## Short-chain fatty acids in non-neoplastic human nasopharyngeal biopsy tissue

Nasopharyngeal biopsies were taken during diagnostic workup from people found not to have nasopharyngeal carcinoma. Eight short-chain fatty acids, small carboxylic acids made largely by bacterial fermentation and also present in host metabolism, were measured by targeted gas chromatography-mass spectrometry against authentic standards. Contents were calculated per milligram of tissue.

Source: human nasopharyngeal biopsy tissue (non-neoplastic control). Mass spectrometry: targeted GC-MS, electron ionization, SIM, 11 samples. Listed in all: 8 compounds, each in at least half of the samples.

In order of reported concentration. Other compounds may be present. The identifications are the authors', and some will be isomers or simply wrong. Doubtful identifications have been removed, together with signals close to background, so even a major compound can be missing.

| rank | name |
| --- | --- |
| 1 | Acetic acid |
| 2 | Butyric acid |
| 3 | Isocaproic acid |
| 4 | Propionic acid |
| 5 | Caproic acid |
| 6 | Isobutyric acid |
| 7 | Isovaleric acid |
| 8 | Valeric acid |

Acetic acid is the most abundant of the eight acids measured, and butyric acid comes second, well ahead of propionic acid. Isocaproic acid, a branched-chain acid, also ranks above propionic acid. The nasopharyngeal mucosa carries a resident microbial community, so part of these acids may come from bacteria and not from the tissue itself.